== Serine (entries 1 to 248 of 744) ==

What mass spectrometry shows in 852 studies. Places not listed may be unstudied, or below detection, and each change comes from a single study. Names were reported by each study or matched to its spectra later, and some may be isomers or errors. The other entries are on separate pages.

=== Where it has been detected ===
  blood plasma (Homo sapiens)  49 studies
  feces (Mus musculus)  43 studies
  feces (Homo sapiens)  41 studies
  blood serum (Homo sapiens)  40 studies
  blood serum (Mus musculus)  35 studies
  liver (Mus musculus)  31 studies
  urine (Homo sapiens)  16 studies
  blood plasma (Mus musculus)  15 studies
  cecal contents (Mus musculus)  11 studies
  colon contents (Mus musculus)  11 studies
  blood serum (Rattus norvegicus)  11 studies
  heart (Mus musculus)  10 studies
  blood (Homo sapiens)  7 studies
  brain (Mus musculus)  7 studies
  cecal contents (Gallus gallus)  6 studies
  cultured cells (Staphylococcus aureus)  6 studies
  leaf (Arabidopsis thaliana)  5 studies
  cultured cells (Escherichia coli)  5 studies
  hippocampus (Mus musculus)  5 studies
  colon (Mus musculus)  5 studies
  feces (Rattus norvegicus)  5 studies
  liver (Rattus norvegicus)  5 studies
  cultured cells (Saccharomyces cerevisiae)  5 studies
  root (Arabidopsis thaliana)  4 studies
  head (Drosophila melanogaster)  4 studies
  saliva (Homo sapiens)  4 studies
  red blood cells (Homo sapiens)  4 studies
  RAW264.7 cells (Mus musculus)  4 studies
  intestinal contents (Mus musculus)  4 studies
  kidney (Mus musculus)  4 studies
  gastrocnemius muscle (Mus musculus)  4 studies
  bone marrow-derived macrophages (Mus musculus)  4 studies
  blood serum (Sus scrofa)  4 studies
  blood plasma (Bos taurus)  3 studies
  blood serum (Bos taurus)  3 studies
  milk (Bos taurus)  3 studies
  leaf (Camellia sinensis)  3 studies
  cultured cells (Chlamydomonas reinhardtii)  3 studies
  larva (Danio rerio)  3 studies
  HEK293 cells (Homo sapiens)  3 studies
  HepG2 cells (Homo sapiens)  3 studies
  breast milk (Homo sapiens)  3 studies
  cerebral cortex (Mus musculus)  3 studies
  leaf (Nicotiana tabacum)  3 studies
  longissimus dorsi muscle (Ovis aries)  3 studies
  cecal contents (Rattus norvegicus)  3 studies
  fruit (Solanum lycopersicum)  3 studies
  tuber (Solanum tuberosum)  3 studies
  shoot (Arabidopsis thaliana)  2 studies
  mycelium (Aspergillus fumigatus)  2 studies
  rumen fluid (Bos taurus)  2 studies
  feces (Bos taurus)  2 studies
  cultured cells (Candida glabrata)  2 studies
  rumen fluid (Capra hircus)  2 studies
  seed (Chenopodium quinoa)  2 studies
  intestinal contents (Cyprinus carpio)  2 studies
  liver (Eleutheronema tetradactylum)  2 studies
  hepatopancreas (Eriocheir sinensis)  2 studies
  blood serum (Gallus gallus)  2 studies
  root (Glycine max)  2 studies
  liver (Homo sapiens)  2 studies
  colon (Homo sapiens)  2 studies
  nasal lavage fluid (Homo sapiens)  2 studies
  seminal plasma (Homo sapiens)  2 studies
  U2OS cells (Homo sapiens)  2 studies
  A549 cells (Homo sapiens)  2 studies
  cerebrospinal fluid (Homo sapiens)  2 studies
  synovial fluid (Homo sapiens)  2 studies
  Jurkat cells (Homo sapiens)  2 studies
  THP-1 cells (Homo sapiens)  2 studies
  MDA-MB-231 cells (Homo sapiens)  2 studies
  intestinal contents (Larimichthys crocea)  2 studies
  promastigotes (Leishmania donovani)  2 studies
  shoot (Lotus japonicus)  2 studies
  blood plasma (Macaca mulatta with Plasmodium knowlesi)  2 studies
  root (Medicago sativa)  2 studies
  bone marrow-derived dendritic cells (Mus musculus)  2 studies
  lung (Mus musculus)  2 studies
  liver tumor (Mus musculus)  2 studies
  immortalized bone marrow-derived macrophages (Mus musculus)  2 studies
  quadriceps muscle (Mus musculus)  2 studies
  embryonic fibroblasts (Mus musculus)  2 studies
  liver (Oncorhynchus mykiss)  2 studies
  seed (Oryza sativa)  2 studies
  grain (Oryza sativa)  2 studies
  cultured cells (Pseudomonas putida)  2 studies
  blood plasma (Rattus norvegicus)  2 studies
  esophagus (Rattus norvegicus)  2 studies
  kidney (Rattus norvegicus)  2 studies
  cultured cells (Salmonella enterica)  2 studies
  cultured cells (Schizosaccharomyces pombe)  2 studies
  cultured cells (Streptococcus pneumoniae)  2 studies
  heart (Sus scrofa)  2 studies
  feces (Sus scrofa)  2 studies
  milk (Sus scrofa)  2 studies
  bloodstream form (Trypanosoma brucei)  2 studies
  cultured cells (Acinetobacter baumannii)  1 study
  intestinal contents (Acrossocheilus fasciatus)  1 study
  salivary gland (Aedes aegypti)  1 study
  leaf (Agave americana)  1 study
  skin (Ahaetulla prasina)  1 study
  leaf (Amaranthus caudatus)  1 study
  seed (Amaranthus caudatus)  1 study
  leaf (Amaranthus cruentus)  1 study
  seed (Amaranthus cruentus)  1 study
  leaf (Amaranthus hypochondriacus)  1 study
  seed (Amaranthus hypochondriacus)  1 study
  skin (Anas platyrhynchos)  1 study
  feces (Andrias davidianus)  1 study
  whole body (Anopheles coluzzii with Plasmodium falciparum)  1 study
  embryo (Anopheles gambiae)  1 study
  hindgut (Apis mellifera)  1 study
  liver (Aquarana catesbeiana)  1 study
  leaf (Arabidopsis lyrata)  1 study
  leaf (Arabidopsis thaliana with Botrytis cinerea)  1 study
  leaf (Arabidopsis thaliana with Pseudomonas syringae)  1 study
  seedling (Arabidopsis thaliana)  1 study
  aerial parts (Arabidopsis thaliana)  1 study
  seed (Arabidopsis thaliana)  1 study
  root (Arachis hypogaea)  1 study
  shoot (Arachis hypogaea)  1 study
  conidia (Aspergillus nidulans)  1 study
  fruiting body (Auricularia heimuer)  1 study
  cultured cells (Auxenochlorella pyrenoidosa)  1 study
  grain (Avena sativa)  1 study
  coelomic fluid (Azumapecten farreri)  1 study
  cultured cells (Bacillus siamensis)  1 study
  taproot (Beta vulgaris)  1 study
  brain (Bombus terrestris)  1 study
  hemolymph (Bombus terrestris)  1 study
  midgut (Bombyx mori)  1 study
  whole organism (Bombyx mori)  1 study
  whole larva (Bombyx mori)  1 study
  blood serum (Bos grunniens)  1 study
  milk (Bos grunniens)  1 study
  jejunum (Bos grunniens)  1 study
  jejunum (Bos grunniens with Escherichia coli)  1 study
  jejunum (Bos grunniens with Escherichia coli with Pediococcus pentosaceus)  1 study
  sperm (Bos javanicus)  1 study
  liver (Bos taurus)  1 study
  rumen epithelium (Bos taurus)  1 study
  jejunal contents (Bos taurus)  1 study
  rectal contents (Bos taurus)  1 study
  mammary epithelial cells (Bos taurus)  1 study
  mammary gland (Bos taurus)  1 study
  guard cells (Brassica napus)  1 study
  milk (Bubalus bubalis)  1 study
  young adult (Caenorhabditis elegans)  1 study
  tea infusion (Camellia sinensis)  1 study
  milk (Camelus bactrianus)  1 study
  cultured cells (Candida albicans)  1 study
  biofilm (Candida albicans)  1 study
  biofilm (Candida albicans with Staphylococcus aureus)  1 study
  blood plasma (Canis lupus familiaris)  1 study
  ovary (Canis lupus familiaris)  1 study
  blood serum (Canis lupus familiaris)  1 study
  skin (Capra hircus)  1 study
  rectal contents (Capra hircus)  1 study
  milk (Capra hircus)  1 study
  feces (Capra hircus)  1 study
  blood serum (Capra hircus)  1 study
  ovary (Capra hircus)  1 study
  uterus (Capra hircus)  1 study
  cultured cells (Chaetoceros affinis)  1 study
  seed (Chenopodium album)  1 study
  seed (Chenopodium formosanum)  1 study
  leaf (Chimonobambusa quadrangularis)  1 study
  cultured cells (Chlorella)  1 study
  cultured cells (Chlorella sp.)  1 study
  Vero cells (Chlorocebus aethiops)  1 study
  cultured cells (Chromochloris zofingiensis)  1 study
  fruit pith (Citrus reticulata)  1 study
  pistil (Clematis)  1 study
  visceral mass (Corbicula fluminea)  1 study
  sperm (Crassostrea gigas)  1 study
  oocytes (Crassostrea gigas)  1 study
  needle (Cryptomeria fortunei)  1 study
  leaf (Cucumis sativus)  1 study
  hypocotyl (Cucurbita moschata)  1 study
  hindgut (Cyprinus carpio)  1 study
  hindgut (Cyprinus carpio with Aeromonas hydrophila)  1 study
  xylem (Dalbergia odorifera)  1 study
  larva (Danio rerio with Streptococcus pneumoniae)  1 study
  intestine (Danio rerio)  1 study
  mycelium (Diaporthe nobilis with Bacillus velezensis)  1 study
  tuber (Dioscorea polystachya)  1 study
  bulbil (Dioscorea polystachya)  1 study
  cultured cells (Ditylum sp.)  1 study
  whole body (Drosophila melanogaster)  1 study
  hemolymph (Drosophila melanogaster)  1 study
  muscle (Drosophila melanogaster)  1 study
  cultured cells (Dunaliella sp.)  1 study
  gut (Eisenia fetida)  1 study
  whole organism (Eisenia fetida)  1 study
  intestine (Eleutheronema tetradactylum)  1 study
  cultured cells (Enterococcus faecalis)  1 study
  epidermis (Epinephelus fuscoguttatus x Epinephelus lanceolatus)  1 study
  milk (Equus asinus)  1 study
  blood plasma (Equus caballus)  1 study
  milk (Equus caballus)  1 study
  floral nectar (Eriobotrya japonica)  1 study
  honey (Eriobotrya japonica)  1 study
  cultured cells (Euglena gracilis)  1 study
  hemolymph (Euprymna scolopes)  1 study
  blood serum (Felis catus)  1 study
  feces (Felis catus)  1 study
  root (Fragaria x ananassa)  1 study
  fruit (Fragaria x ananassa)  1 study
  mycelium (Fusarium oxysporum)  1 study
  lung (Gallus gallus)  1 study
  lung (Gallus gallus with Avian orthoavulavirus 1)  1 study
  blood plasma (Gallus gallus)  1 study
  blood plasma (Gallus gallus with Mycoplasma synoviae)  1 study
  intestinal contents (Gallus gallus)  1 study
  seminal plasma (Gallus gallus)  1 study
  breast muscle (Gallus gallus)  1 study
  cecum (Gallus gallus)  1 study
  feces (Gallus gallus)  1 study
  liver (Gallus gallus)  1 study
  fruit peel (Garcinia mangostana)  1 study
  fruit flesh (Garcinia mangostana)  1 study
  cultured cells (Gephyrocapsa oceanica)  1 study
  trophozoites (Giardia duodenalis)  1 study
  trophozoites (Giardia duodenalis with Giardia lamblia virus)  1 study
  leaf (Ginkgo biloba)  1 study
  mycelium (Glomerella cingulata)  1 study
  hypocotyl (Glycine max with Rhizoctonia solani)  1 study
  fermented soybean (Glycine max)  1 study
  tempeh (Glycine max with Rhizopus sp.)  1 study
  leaf (Glycine max)  1 study
  seed (Glycine max)  1 study
  stem (Glycine max)  1 study
  leaf (Glycine soja)  1 study
  root (Glycine soja)  1 study
  cultured cells (Hannaella zeae)  1 study
  peripheral blood mononuclear cells (Homo sapiens)  1 study
  erythroblasts (Homo sapiens)  1 study
  nasal cavity (Homo sapiens)  1 study
  iPSC-derived cardiomyocytes (Homo sapiens)  1 study
  T47D cells (Homo sapiens)  1 study
  HAP1 cells (Homo sapiens)  1 study
  carotid atherosclerotic plaque (Homo sapiens)  1 study
  granulosa cells (Homo sapiens)  1 study
  KGN cells (Homo sapiens)  1 study
  follicular fluid (Homo sapiens)  1 study
  vaginal secretion (Homo sapiens)  1 study
  iPSC-derived neural cells (Homo sapiens)  1 study
  brain organoids (Homo sapiens)  1 study